Polar metabolites in mature milk of Qinghai yaks (Bos grunniens)

Mature milk was collected from yaks in Qinghai province at least two weeks after calving and kept frozen until analysis. Proteins and some of the fat were removed by precipitation in cold methanol, acetonitrile and water. The remaining polar compounds were separated by hydrophilic interaction chromatography and detected by positive-mode electrospray mass spectrometry.

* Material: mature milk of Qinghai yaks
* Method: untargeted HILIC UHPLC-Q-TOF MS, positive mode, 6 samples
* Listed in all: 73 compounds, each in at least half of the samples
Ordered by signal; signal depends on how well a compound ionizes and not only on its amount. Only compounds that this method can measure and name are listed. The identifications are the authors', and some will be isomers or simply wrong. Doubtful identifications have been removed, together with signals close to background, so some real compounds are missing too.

| rank | name |
| --- | --- |
| 1 | Carnitine |
| 2 | CAR 2:0 |
| 3 | Betaine |
| 4 | Glycerophosphocholine |
| 5 | Creatine |
| 6 | CAR 3:0 |
| 7 | Creatinine |
| 8 | Isobutyrylcarnitine |
| 9 | Lactose |
| 10 | Glutamic acid |
| 11 | Pantothenic acid |
| 12 | CAR 4:0 |
| 13 | Glutamine |
| 14 | PC 14:0_16:0 |
| 15 | PC 16:0_18:2 |
| 16 | Nicotinamide |
| 17 | SM 34:1;O2 |
| 18 | 3-Hydroxybutyrylcarnitine |
| 19 | CAR 6:0 |
| 20 | Hippuric acid |
| 21 | PC 18:1_18:1 |
| 22 | PC 18:0_18:1 |
| 23 | GMP |
| 24 | LPC 16:0 |
| 25 | Adenosine |
| 26 | N6,N6,N6-Trimethyllysine |
| 27 | UDP-galactose |
| 28 | UMP |
| 29 | Urocanic acid |
| 30 | LNFP III |
| 31 | PE 16:0_18:2 |
| 32 | Riboflavin |
| 33 | CDP-choline |
| 34 | 3-Hydroxyisovalerylcarnitine |
| 35 | Citrulline |
| 36 | 1-Methyladenosine |
| 37 | LPC 18:1 |
| 38 | Glucose 1-phosphate |
| 39 | LPC 18:0 |
| 40 | Histidine |
| 41 | Arginine |
| 42 | DG 16:0_18:1 |
| 43 | Glycerol 3-phosphate |
| 44 | Glycerophosphoethanolamine |
| 45 | LPC 14:0 |
| 46 | DG 18:1_18:2 |
| 47 | Pro-Leu |
| 48 | Nicotinic acid |
| 49 | LPC 15:0 |
| 50 | DG 18:0_18:2 |
| 51 | Phenylalanine |
| 52 | SM 18:1;O2/24:1 |
| 53 | CAR 8:0 |
| 54 | PS 18:0_18:1 |
| 55 | Cer 18:1;O2/16:0 |
| 56 | Thiamine monophosphate |
| 57 | LPC 17:0 |
| 58 | SM 18:1;O2/22:0 |
| 59 | CAR 14:0 |
| 60 | Tyrosine |
| 61 | Methionine |
| 62 | Guanine |
| 63 | Pyridoxal |
| 64 | myo-Inositol |
| 65 | Tryptophan |
| 66 | Pro-Hyp |
| 67 | SM 18:1;O2/18:1 |
| 68 | SM 18:1;O2/24:0 |
| 69 | Asparagine |
| 70 | SM 18:1;O2/18:0 |
| 71 | ADMA |
| 72 | Pro-Pro |
| 73 | CAR 12:0 |

Carnitine and acetylcarnitine lead the list, followed by betaine, glycerophosphocholine, creatine and propionylcarnitine. Most of these are permanently charged compounds that respond very strongly in positive electrospray, so their rank overstates them relative to sugars such as lactose. The milk oligosaccharide LNFP III and the nucleotide sugar UDP-galactose were also detected.